# Metabolites detected in human donor heart biopsies during warm and cold ischaemia by HILIC LC-MS

Heart biopsies were taken from deceased brain-dead organ donors whose hearts were judged unsuitable for transplantation. The tissue was either frozen promptly or held under warm or cold ischaemia for times ranging from minutes to a day, then extracted and analysed by hydrophilic-interaction liquid chromatography–mass spectrometry against an in-house compound library. Cold storage is used in transplantation to slow metabolism, while warm ischaemia lets metabolites such as succinate build up and can damage the organ when blood flow returns.

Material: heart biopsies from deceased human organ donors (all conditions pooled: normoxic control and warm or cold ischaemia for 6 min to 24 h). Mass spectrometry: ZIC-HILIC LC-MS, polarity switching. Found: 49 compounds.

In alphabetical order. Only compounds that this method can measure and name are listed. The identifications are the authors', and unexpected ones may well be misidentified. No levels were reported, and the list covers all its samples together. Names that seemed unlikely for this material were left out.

* 2-Oxoglutaric acid
* 3-Phosphoglyceric acid
* Adenylosuccinic acid
* ADP
* Agmatine
* AMP
* ATP
* CAR 14:0
* CAR 16:0
* CAR 18:0
* CAR 18:1
* CAR 2:0
* CAR 3:0
* CAR 4:0
* CAR 5:0
* CAR 8:0
* Carnitine
* CDP
* Citric acid
* Creatine
* Cytidine
* Ethanolamine
* Fructose 6-phosphate
* GDP
* Glucose 6-phosphate
* Glutathione
* Glutathione disulfide
* Glyceraldehyde 3-phosphate
* Glycerol
* Glycerophosphoethanolamine
* Guanine
* Lactic acid
* Linoleic acid
* Malic acid
* Myristic acid
* NAD+
* NADH
* Oleic acid
* Palmitic acid
* Palmitoleic acid
* Phosphoenolpyruvic acid
* Ribulose 5-phosphate
* S-Adenosylhomocysteine
* S-Adenosylmethionine
* S-Cysteinosuccinic acid
* Serotonin
* Stearic acid
* Succinyladenosine
* Thymine

The names cover glycolytic intermediates, adenine and guanine nucleotides, NAD+ and NADH, and acylcarnitines from acetyl- to stearoylcarnitine alongside free long-chain fatty acids, which fits the heart's reliance on fatty-acid oxidation. The purine-cycle intermediate adenylosuccinate and its dephosphorylated derivative succinyladenosine also appear. Because normoxic and ischaemic samples are pooled here, the list shows what was detected across all states and does not reflect resting heart tissue alone.